# SM 41:2;O2

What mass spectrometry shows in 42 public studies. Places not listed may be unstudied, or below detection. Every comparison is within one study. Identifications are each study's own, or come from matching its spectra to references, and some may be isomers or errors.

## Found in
• blood plasma (Homo sapiens) | 6 studies
• blood serum (Homo sapiens) | 3 studies
• blood serum (Mus musculus) | 3 studies
• liver (Mus musculus) | 3 studies
• heart (Mus musculus) | 2 studies
• blood serum (Bos taurus) | 1 study
• lung (Canis lupus familiaris) | 1 study
• lung (Canis lupus familiaris with Toxocara canis) | 1 study
• kidney marrow (Danio rerio) | 1 study
• skeletal muscle (Homo sapiens) | 1 study
• heart left ventricle (Homo sapiens) | 1 study
• colorectal tumor (Homo sapiens) | 1 study
• tear fluid (Homo sapiens) | 1 study
• urine (Homo sapiens) | 1 study
• N/TERT-1 cells (Homo sapiens) | 1 study
• breast milk (Homo sapiens) | 1 study
• Ramos cells (Homo sapiens) | 1 study
• feces (Homo sapiens) | 1 study
• HepG2 cells (Homo sapiens) | 1 study
• OVCAR-8 cells (Homo sapiens) | 1 study
• 786-O cells (Homo sapiens) | 1 study
• corpus callosum (Homo sapiens) | 1 study
• breast cancer cell lines (Homo sapiens) | 1 study
• cancer-associated adipocytes (Mus musculus) | 1 study
• C2C12 cells (Mus musculus) | 1 study
• blood plasma (Mus musculus) | 1 study
• epididymal white adipose tissue (Mus musculus) | 1 study
• skeletal muscle (Mus musculus) | 1 study
• visceral white adipose tissue (Mus musculus) | 1 study
• embryonic stem cells (Mus musculus) | 1 study
• brown adipose tissue (Mus musculus) | 1 study
• kidney (Mus musculus) | 1 study
• alveolar macrophages (Mus musculus) | 1 study
• skeletal muscle satellite cells (Ovis aries) | 1 study
• blood serum (Rattus norvegicus) | 1 study
• heart (Sus scrofa) | 1 study

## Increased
• human tear fluid collected on Schirmer strips | dry eye disease vs healthy | 1.7-fold (n=3)